# 2-Hydroxyisocaproic acid

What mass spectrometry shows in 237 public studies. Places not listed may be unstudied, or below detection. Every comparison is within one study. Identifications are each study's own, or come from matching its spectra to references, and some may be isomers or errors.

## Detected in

* blood serum (Mus musculus) — 26 studies
* blood plasma (Homo sapiens) — 24 studies
* blood serum (Homo sapiens) — 22 studies
* feces (Mus musculus) — 18 studies
* feces (Homo sapiens) — 17 studies
* liver (Mus musculus) — 6 studies
* rumen fluid (Bos taurus) — 5 studies
* saliva (Homo sapiens) — 5 studies
* blood plasma (Mus musculus) — 5 studies
* cecal contents (Mus musculus) — 5 studies
* urine (Homo sapiens) — 4 studies
* blood serum (Rattus norvegicus) — 3 studies
* blood serum (Bos taurus) — 2 studies
* cerebrospinal fluid (Homo sapiens) — 2 studies
* colon contents (Mus musculus) — 2 studies
* gastrocnemius muscle (Mus musculus) — 2 studies
* quadriceps muscle (Mus musculus) — 2 studies
* longissimus dorsi muscle (Ovis aries) — 2 studies
* cecal contents (Rattus norvegicus) — 2 studies
* cultured cells (Saccharomyces cerevisiae) — 2 studies
* blood serum (Sus scrofa) — 2 studies
* feces (Sus scrofa) — 2 studies
* blood plasma (Sus scrofa) — 2 studies
* intestinal contents (Acrossocheilus fasciatus) — 1 study
* salivary gland (Aedes aegypti) — 1 study
* hindgut (Apis mellifera) — 1 study
* mycelium (Aspergillus fumigatus) — 1 study
* coelomic fluid (Azumapecten farreri) — 1 study
* rumen fluid (Bos grunniens) — 1 study
* milk (Bos grunniens) — 1 study
* jejunum (Bos grunniens) — 1 study
* jejunum (Bos grunniens with Escherichia coli) — 1 study
* jejunum (Bos grunniens with Escherichia coli with Pediococcus pentosaceus) — 1 study
* rectal contents (Bos taurus) — 1 study
* milk (Bos taurus) — 1 study
* milk (Bubalus bubalis) — 1 study
* rumen fluid (Capra hircus) — 1 study
* blood serum (Capra hircus) — 1 study
* milk (Capra hircus) — 1 study
* feces (Cervus elaphus) — 1 study
* root (Cucurbita pepo) — 1 study
* whole body (Drosophila melanogaster) — 1 study
* milk (Equus asinus) — 1 study
* milk (Equus caballus) — 1 study
* feces (Felis catus) — 1 study
* intestinal contents (Gallus gallus) — 1 study
* cecal contents (Gallus gallus) — 1 study
* cecum (Gallus gallus) — 1 study
* jejunal contents (Gallus gallus) — 1 study
* cultured cells (Hannaella zeae) — 1 study
* carotid atherosclerotic plaque (Homo sapiens) — 1 study
* colostrum (Homo sapiens) — 1 study
* blood (Homo sapiens) — 1 study
* dried blood spot (Homo sapiens) — 1 study
* breast milk (Homo sapiens) — 1 study
* vitreous humor (Homo sapiens) — 1 study
* nasal lavage fluid (Homo sapiens) — 1 study
* sputum (Homo sapiens) — 1 study
* patient-derived xenograft tumor (Homo sapiens with Mus musculus) — 1 study
* cerebrospinal fluid (Homo sapiens with Trypanosoma brucei) — 1 study
* MCF-7 cells (Homo sapiens) — 1 study
* MDA-MB-231 cells (Homo sapiens) — 1 study
* milk (Homo sapiens) — 1 study
* glioblastoma xenograft (Homo sapiens with Mus musculus) — 1 study
* follicular fluid (Homo sapiens) — 1 study
* pancreas (Homo sapiens) — 1 study
* ISE6 cells (Ixodes scapularis) — 1 study
* ISE6 cells (Ixodes scapularis with Anaplasma phagocytophilum) — 1 study
* ISE6 cells (Ixodes scapularis with Borrelia burgdorferi) — 1 study
* ISE6 cells (Ixodes scapularis with Rickettsia buchneri) — 1 study
* leaf (Medicago sativa) — 1 study
* intestinal contents (Micropterus salmoides) — 1 study
* enthesis interstitial fluid (Mus musculus) — 1 study
* tumor-associated macrophages (Mus musculus) — 1 study
* heart left ventricle (Mus musculus) — 1 study
* hippocampus (Mus musculus) — 1 study
* hepatocellular carcinoma (Mus musculus) — 1 study
* colon (Mus musculus) — 1 study
* intestinal contents (Mus musculus) — 1 study
* colonic contents (Mus musculus) — 1 study
* stomach (Mus musculus) — 1 study
* lens fiber cells (Mus musculus) — 1 study
* skeletal muscle (Mus musculus) — 1 study
* visceral white adipose tissue (Mus musculus) — 1 study
* embryonic stem cells (Mus musculus) — 1 study
* placenta (Mus musculus) — 1 study
* fetal serum (Mus musculus) — 1 study
* striatum (Mus musculus) — 1 study
* blood serum (Mus musculus with Babesia microti) — 1 study
* longissimus dorsi muscle (Oryctolagus cuniculus) — 1 study
* grain (Oryza sativa) — 1 study
* rumen fluid (Ovis aries) — 1 study
* blood plasma (Ovis aries) — 1 study
* blood serum (Ovis aries) — 1 study
* milk (Ovis aries) — 1 study
* hemolymph (Plagiodera versicolora) — 1 study
* urine (Rattus norvegicus) — 1 study
* blood plasma (Rattus norvegicus) — 1 study
* feces (Rattus norvegicus) — 1 study
* intestine (Seriola dumerili) — 1 study
* intestinal contents (Siniperca chuatsi) — 1 study
* cultured cells (Staphylococcus aureus) — 1 study
* cultured cells (Streptococcus pneumoniae) — 1 study
* cultured cells (Streptomyces virginiae) — 1 study
* cecal content (Sus scrofa) — 1 study
* colon contents (Sus scrofa) — 1 study
* placenta (Sus scrofa) — 1 study
* milk (Sus scrofa) — 1 study
* heart (Sus scrofa) — 1 study
* fruiting body (Tremella fuciformis) — 1 study
* hindgut (microbial community with Apis mellifera) — 1 study
* compost (microbial community with Agaricus bisporus) — 1 study
* fermented vegetable (microbial community with Brassica napus with Allium chrysanthum) — 1 study
* supragingival dental plaque (microbial community with Homo sapiens) — 1 study

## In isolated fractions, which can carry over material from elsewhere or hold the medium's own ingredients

* cultured cells, culture medium (Enterococcus faecalis) — 2 studies
* cultured cells, culture medium (Enterococcus faecium) — 2 studies
* cultured cells, culture medium (Escherichia coli) — 2 studies
* cultured cells, culture medium (Saccharomyces cerevisiae) — 2 studies
* cultured cells, culture medium (Aspergillus fumigatus) — 1 study
* cultured cells, extracellular vesicles (Bacillus subtilis) — 1 study
* cultured cells, culture medium (Bifidobacterium longum) — 1 study
* duodenum, mucus (Camelus bactrianus) — 1 study
* jejunum, mucus (Camelus bactrianus) — 1 study
* ileum, mucus (Camelus bactrianus) — 1 study
* flower, culture medium (Dendrobium officinale) — 1 study
* cultured cells, culture medium (Gardnerella vaginalis) — 1 study
* Ect1/E6E7 cells, culture medium (Homo sapiens with Gardnerella vaginalis) — 1 study
* Ect1/E6E7 cells, culture medium (Homo sapiens with Lactobacillus crispatus) — 1 study
* End1/E6E7 cells, culture medium (Homo sapiens with Gardnerella vaginalis) — 1 study
* End1/E6E7 cells, culture medium (Homo sapiens with Lactobacillus crispatus) — 1 study
* VK2/E6E7 cells, culture medium (Homo sapiens with Gardnerella vaginalis) — 1 study
* VK2/E6E7 cells, culture medium (Homo sapiens with Lactobacillus crispatus) — 1 study
* gastric cancer organoids, culture medium (Homo sapiens) — 1 study
* Caco-2 cells, culture medium (Homo sapiens) — 1 study
* cultured cells, culture medium (Lacticaseibacillus rhamnosus) — 1 study
* cultured cells, culture medium (Lactobacillus crispatus) — 1 study
* proximal colon, mucus (Mus musculus) — 1 study
* adipocytes differentiated from stromal vascular cells, culture medium (Mus musculus) — 1 study
* root, root exudates (Musa acuminata) — 1 study
* cultured cells, culture medium (Pseudarthrobacter oxydans) — 1 study
* cultured cells, culture medium (Rhizopus microsporus) — 1 study
* cultured cells, culture medium (Saccharomyces cerevisiae with Weissella confusa) — 1 study
* cultured cells, culture medium (Sphingomonas montis) — 1 study
* cultured cells, culture medium (Staphylococcus saprophyticus) — 1 study
* cultured cells, culture medium (Weissella confusa) — 1 study
* synthetic bacterial community culture, culture medium (microbial community) — 1 study
* gut microbiome culture, culture medium (microbial community) — 1 study

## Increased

* lysine-restricted vs normal-lysine diet, both high-fat [blood plasma of mice]: 1.7× (n=7)
* forced-swimming fatigue vs normal control [serum of Sprague-Dawley rats]: 2.2× (n=3)
* high-fat diet vs normal chow, both under normal light/dark cycle [cecal contents of male C57BL/6J mice]: 2.6× (n=6)
* zinc stress vs untreated [Streptococcus pneumoniae D39 cells grown in chemically defined medium]: 2× (n=6)
* live G. vaginalis (24 h) vs untreated [culture supernatant of human Ect1/E6E7 ectocervical epithelial cells]: quantified only in Ecto + G. vaginalis (n=3)
* live L. crispatus (24 h) vs untreated [culture supernatant of human Ect1/E6E7 ectocervical epithelial cells]: quantified only in Ecto + L. crispatus (n=3)
* live G. vaginalis (24 h) vs untreated [culture supernatant of human End1/E6E7 endocervical epithelial cells]: quantified only in Endo + G. vaginalis (n=3)
* live L. crispatus (24 h) vs untreated [culture supernatant of human End1/E6E7 endocervical epithelial cells]: quantified only in Endo + L. crispatus (n=3)
* second vs first sampling time point (about 3 weeks later) [flash-frozen stool of human infants admitted to neonatal intensive care]: 6.5× (n=16)
* antibiotic cocktail (3 days) vs untreated [faeces of 8-week-old male C57BL/6 mice]: 2.4× (n=38)
* fermentation day 5 vs day 0 [Huang Suan fermented vegetable made from young rapeseed pods and Allium chrysanthum]: 100× (n=3)
* fermentation day 10 vs day 0 [Huang Suan fermented vegetable made from young rapeseed pods and Allium chrysanthum]: 190× (n=3)
* fermentation day 15 vs day 0 [Huang Suan fermented vegetable made from young rapeseed pods and Allium chrysanthum]: 170× (n=3)
* fermentation day 20 vs day 0 [Huang Suan fermented vegetable made from young rapeseed pods and Allium chrysanthum]: 200× (n=3)
* myocardial ischemia-reperfusion (infarct border zone) vs sham [left ventricular myocardium of male C57BL/6J mice]: 2.3× (n=8)
* PDAC tumor vs non-tumor pancreatic tissue [pancreatic tissue from patients with pancreatic ductal adenocarcinoma]: 1.8× (n=33)
* hydrogen-rich water vs water, both with 200 mM NaCl (1 day) [roots of Cucurbita pepo cv. Xinhu 105 seedlings]: 10× (n=3)
* live G. vaginalis vs untreated [culture supernatant of human THP-1 monocytic cells]: quantified only in THP-1 + G. vaginalis (n=3)
* live G. vaginalis (24 h) vs untreated [culture supernatant of human VK2/E6E7 vaginal epithelial cells]: quantified only in VK2 + G. vaginalis (n=3)
* live L. crispatus (24 h) vs untreated [culture supernatant of human VK2/E6E7 vaginal epithelial cells]: quantified only in VK2 + L. crispatus (n=3)

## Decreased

* Baoyuan Decoction vs untreated, both in forced-swimming fatigue [serum of Sprague-Dawley rats]: 1.9× (n=3)
* spxB mutant vs wild type [Streptococcus pneumoniae D39 cells grown in chemically defined medium]: 2.5× (n=6)
* spxB lctO double mutant vs wild type [Streptococcus pneumoniae D39 cells grown in chemically defined medium]: 1.8× (n=6)
* azithromycin exposure vs no antibiotic [feces of male C57BL/6J mice]: 27× (n=10)
* cefaclor exposure vs no antibiotic [feces of male C57BL/6J mice]: 8.7× (n=10)
* functional constipation vs healthy [feces of adults]: 3.5× (n=21)
* 8 weeks after transfer to LBNL (LBNL chow) vs at UNC (UNC chow) [feces of Collaborative Cross mice]: 2.1× (n=48)
* black rice varieties vs brown rice varieties [mature unmilled grains of Asian rice (Oryza sativa) varieties]: 1.5× (n=4)
* black rice varieties vs red rice varieties [mature unmilled grains of Asian rice (Oryza sativa) varieties]: 1.5× (n=24)
* BeeCom lacking Lactobacillus vs full BeeCom [hindguts of gnotobiotic Apis mellifera carnica worker bees]: 7.9× (n=8)
* high-fat high-sucrose diet vs low-fat low-sucrose diet [liver of C57BL/6 mice]: 1.7× (n=8)
* methylation-defective PKM2 (3RK) vs wild-type PKM2, both re-expressed in PKM2 knockout cells [human MCF-7 breast cancer cells]: 1.9× (n=4)
* 4-day antibiotics vs untreated, proximal colon [mucus layer scraped from the proximal colon of mice]: 3.3× (n=8)
* 200 mM NaCl vs water (1 day) [roots of Cucurbita pepo cv. Xinhu 105 seedlings]: 3.3× (n=3)
* high sugar diet (7 days) vs control diet, both fasted [bodies (thorax and abdomen) of adult male Drosophila melanogaster (w1118CS)]: 1.9× (n=5)
* high sugar diet (7 days) vs control diet, both refed with glucose [bodies (thorax and abdomen) of adult male Drosophila melanogaster (w1118CS)]: 3.1× (n=5)